## Dihydroferulic acid

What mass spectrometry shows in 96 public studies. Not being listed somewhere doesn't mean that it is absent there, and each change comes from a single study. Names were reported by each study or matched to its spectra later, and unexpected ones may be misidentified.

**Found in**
* feces (Mus musculus) [26 studies]
* feces (Homo sapiens) [15 studies]
* blood plasma (Homo sapiens) [10 studies]
* cecal contents (Mus musculus) [7 studies]
* blood serum (Mus musculus) [6 studies]
* cecal contents (Gallus gallus) [5 studies]
* urine (Homo sapiens) [4 studies]
* blood serum (Homo sapiens) [4 studies]
* colon contents (Mus musculus) [4 studies]
* rumen fluid (Bos taurus) [3 studies]
* cecal contents (Rattus norvegicus) [3 studies]
* feces (Sus scrofa) [2 studies]
* jejunum (Bos grunniens) [1 study]
* jejunum (Bos grunniens with Escherichia coli) [1 study]
* jejunum (Bos grunniens with Escherichia coli with Pediococcus pentosaceus) [1 study]
* rumen fluid (Capra hircus) [1 study]
* rectal contents (Capra hircus) [1 study]
* feces (Felis catus) [1 study]
* intestinal contents (Mus musculus) [1 study]
* colonic contents (Mus musculus) [1 study]
* gut contents (Mus musculus) [1 study]
* rumen fluid (Ovis aries) [1 study]
* colonic contents (Ovis aries) [1 study]
* blood serum (Rattus norvegicus) [1 study]
* blood serum (Sus scrofa) [1 study]

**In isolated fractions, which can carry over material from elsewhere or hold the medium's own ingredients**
* cultured cells, culture medium (Saccharomyces cerevisiae) [1 study]

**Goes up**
* feces of C57BL/6J mice; Fu brick tea polysaccharides vs untreated, both with DSS-induced colitis: 2.6x (n=5)
* feces of mice; fecal microbiota transplantation vs none after antibiotics, both PRV-infected (2 dpi): 22x (n=4)
* mature unmilled grains of Asian rice (Oryza sativa) varieties; black rice varieties vs red rice varieties: 2.8x (n=24)
* rumen fluid of male Hu lambs; L. salivarius KS1018 1.5 × 10^9 CFU/day (56 days) vs no probiotic: 2x (n=7)

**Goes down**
* feces of people taking metformin; high vs low responders to metformin: 2.4x (n=23)
* feces of mice; antibiotic treatment vs none, both PRV-infected (2 dpi): 3.9x (n=4)
* feces of mice; high-fat diet vs control diet: 8.1x (n=3)
* feces of pet cats; alimentary small cell lymphoma vs healthy: 1.9x (n=11)
* feces of female C57BL/6J mice; antibiotic treatment vs untreated: quantified only in control (n=8)